Metabolites in rumen fluid of male Hu lambs (Ovis aries), negative-ion LC-MS

Rumen fluid was drawn by orogastric tube before morning feeding from male Hu lambs that served as unsupplemented controls in a 56-day feeding trial. It was analysed by untargeted reversed-phase LC-MS in negative ion mode. Rumen fluid mixes compounds from feed, the microbial community and the host, and annotations here are putative, based on accurate mass and database MS/MS matching without authentic standards.

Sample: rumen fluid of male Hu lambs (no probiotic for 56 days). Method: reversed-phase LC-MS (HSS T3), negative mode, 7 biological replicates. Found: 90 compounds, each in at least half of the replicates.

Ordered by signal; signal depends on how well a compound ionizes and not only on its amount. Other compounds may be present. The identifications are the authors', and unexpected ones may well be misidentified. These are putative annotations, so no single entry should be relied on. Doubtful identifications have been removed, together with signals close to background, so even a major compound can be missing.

12,13-DiHOME; Azelaic acid; Inosine; Xanthine; Pantothenic acid; 2-Hydroxyisocaproic acid; LPG 16:0; LPE 16:0; Xanthosine; LPE 18:1; Phenyllactic acid; Phenylalanine; Uridine; Kynurenic acid; 3-Hydroxybenzoic acid; 4-Pyridoxic acid; 2-Hydroxy-3-methylbutyric acid; LPE 15:0; Adenine; Glutamic acid; LPG 18:1; Suberic acid; Medicagenic acid; LPE 18:2; LPE 16:1.
4-Hydroxyphenyllactic acid; Deoxyguanosine; Asp-Ile; Valine; N-Acetylphenylalanine; Deoxyuridine; N-Acetylleucine; Val-Leu; Fructose; Gly-Leu; 2-Hydroxybutyric acid; Aspartic acid; Nicotinic acid; 3-Methyl-2-oxovaleric acid; Threonine; Tryptophan; Ala-Leu; Ketoleucine; N6-Acetyllysine; Dihydrocaffeic acid; Ala-Val; LPA 18:1; Leu-Val; Indolelactic acid; Methylmalonic acid.
Methionine sulfoxide; 4-Hydroxybenzoic acid; Malic acid; Deoxycholic acid; LPE 18:0; UMP; Asp-Phe; Serine; GMP; N-Acetylgalactosamine; p-Cresol; Leu-Ala; N-Acetylalanine; Glutamine; Riboflavin; N-Acetylglutamic acid; Citramalic acid; Muramic acid; Succinic acid; 3-Ureidopropionic acid; Glyceric acid; Butyric acid; Gly-Pro; 4-Ethylphenol; Ser-Val.
4-Hydroxycinnamic acid; Isovaleric acid; Enterodiol; Orotic acid; IMP; Quinic acid; Ala-Ala; Caffeic acid; dCMP; Dihydroferulic acid; Pyrophosphate; Phenylpyruvic acid; dAMP; Nicotinamide; Phenol sulfate.

The most intense features include the linoleic acid-derived diol 12,13-DiHOME and azelaic acid. Close behind are purine nucleosides and bases (inosine, xanthine, xanthosine), lysophospholipids, and microbial amino acid catabolites such as 2-hydroxyisocaproic and phenyllactic acids. Plant compounds such as medicagenic acid, a legume saponin aglycone, probably come from the forage.